## Negative-mode lipids of biofilm-infected diabetic skin wounds in C57BL/6J mice given a urea-ointment vehicle

Diabetic C57BL/6J mice carried skin wounds infected with drug-resistant bacterial biofilms, and the wound tissue was taken after treatment with a urea ointment used as the vehicle control. Lipids were measured by targeted multiple-reaction-monitoring mass spectrometry in negative ion mode, which favours free fatty acids, acidic phospholipids and oxylipins. The study examines whether free fatty acids released in wounds can act against biofilms.

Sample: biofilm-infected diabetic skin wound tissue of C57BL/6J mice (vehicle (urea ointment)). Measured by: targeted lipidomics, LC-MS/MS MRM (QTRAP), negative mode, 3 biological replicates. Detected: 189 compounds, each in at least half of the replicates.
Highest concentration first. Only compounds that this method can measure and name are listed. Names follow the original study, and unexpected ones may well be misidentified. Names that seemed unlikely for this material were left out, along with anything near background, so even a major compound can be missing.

FA 18:1; FA 18:2; PC 16:0_18:2; Palmitic acid; PC 16:0_18:1; PI 18:0_20:4; Stearic acid; PE O-16:1_20:4; PA 18:0_22:4; 12-HETE; FA 20:1; FA 22:4.
PS 18:0_18:2; PC 18:0_18:2; PC 16:0_16:0; PS 18:0_22:6; PC 16:0_20:4; PE 18:0_20:4; PS 18:0_18:1; PC 18:1_18:2; PC 18:0_20:4; PE O-18:1_20:4; PC 18:0_18:1; FA 16:1.
PE 18:0_18:2; FA 20:2; PS 18:0_20:4; 12,13-EpOME; Prostaglandin E2; 9,10-EpOME; PA 18:0_22:6; PI 18:0_18:2; FA 22:5; PE 18:1_18:2; PC 16:0_18:0; FA 20:4.
PE O-16:1_18:1; PC 18:1_18:1; PC 18:2_18:2; PS 18:0_20:3; PS 18:0_22:5; PE 16:0_18:2; PI 18:0_20:3; PE 16:0_20:4; PC 16:0_16:1; PE 18:1_18:1; PE O-16:1_22:5; FA 20:3.
PC 18:1_20:4; PE 18:0_22:4; PE 18:0_22:6; PI 18:1_20:4; PI 18:0_18:1; PS 18:0_22:4; PE O-16:1_22:6; PA 18:1_22:6; 14-HDHA; FA 18:3; PI 16:0_20:4; PC 17:0_18:1.
PC 16:0_22:4; 11-HETE; PC 16:1_18:2; PE 16:0_18:1; PC 16:0_22:6; PE O-18:1_22:4; PC 14:0_16:0; PC 18:2_20:4; Myristic acid; PE 16:0_22:4; PE 18:0_18:1; PC 16:0_20:3.
FA 22:6; 15-HETE; PE 16:0_22:6; PS 16:0_18:1; PI 16:0_18:2; PGD2; PC 16:1_18:1; PE O-18:1_18:1; PI 18:0_22:4; PI 18:1_18:2; PE O-18:1_18:2; PE 18:1_22:6.
PI 18:1_18:1; PE O-18:1_22:6; PC 18:0_20:3; PI 16:0_18:1; PC 18:0_22:4; PC 16:0_18:3; LPS 18:0; PS 16:0_22:6; LPI 18:0; PS 18:1_22:6; PS 18:1_18:1; PC 18:0_22:6.
PE 18:2_18:2; PG 16:0_18:1; PC 16:0_20:2; PC 17:0_18:2; PE O-20:1_20:4; PE 18:0_22:5; PC 16:0_22:5; PE O-18:1_22:5; PC 18:1_20:1; PC 14:0_18:2; PC 18:0_20:2; PS 16:0_18:2.
PE 16:1_18:2; PE 16:1_18:1; PS 18:1_18:2; 12-HEPE; PC 14:0_18:1; PG 16:0_18:2; PE O-16:0_22:4; PC 17:0_20:4; PI 16:0_16:1; FA 20:5; PE 16:0_22:5; PE 18:2_22:5.
PS 16:0_20:4; PC 18:1_22:6; 9,10-DiHOME; PC 18:2_22:6; PE 18:0_20:3; PE 18:1_20:4; PE 16:0_16:1; PE 18:1_20:3; PC 18:1_22:4; PC 18:0_22:5; PC 16:0_17:0; PE 16:1_20:4.
PI 18:0_22:5; PI 18:0_22:6; PC 18:2_20:3; PI 16:0_20:3; PG 18:0_18:1; PC 16:1_16:1; PE 16:0_18:0; PE O-18:0_20:4; LPG 18:2; PE O-16:0_20:4; PG 18:0_18:2; PI 16:0_16:0.
PE 18:1_22:5; PC 14:0_18:0; PE O-20:1_18:1; PG 18:1_18:2; LPS 20:4; PG 18:1_18:1; PG 16:0_16:0; LPS 22:6; PC 15:0_16:0; PC 16:0_20:5; PE O-20:1_18:2; PC 18:2_18:3.
PE 16:0_16:0; PG 18:1_20:4; LPI 16:0; PE 16:0_20:3; PE O-20:1_22:6; PC 14:0_16:1; PE 18:0_18:3; LPS 18:1; PG 18:2_18:2; PE 18:0_20:5; PE 16:1_18:0; PE 16:0_18:3.
PE O-20:1_22:4; PG 18:0_20:4; PC 16:1_22:6; PG 16:0_20:4; PE O-18:0_22:6; PC 18:1_22:5; LPG 16:0; Taurochenodeoxycholic acid; LPI 18:1; LPI 20:4; PC 14:0_14:0; PG 16:0_18:0.
PE O-20:1_22:5; PE 16:0_20:5; PG 18:1_22:6; LPG 18:0; PE 14:0_18:2; PE 18:0_18:0; LPG 18:1; PE O-20:0_22:4; PE O-20:0_22:6.

Free oleic, linoleic, palmitic and stearic acids rank among the most abundant species, alongside phosphatidylcholines and arachidonate-containing phosphatidylinositol. Lipoxygenase products such as 12-HETE and cyclooxygenase products such as prostaglandin E2 are also readily detected, as expected in inflamed, infected tissue. Wound tissue holds blood and exudate, so some species may come from plasma.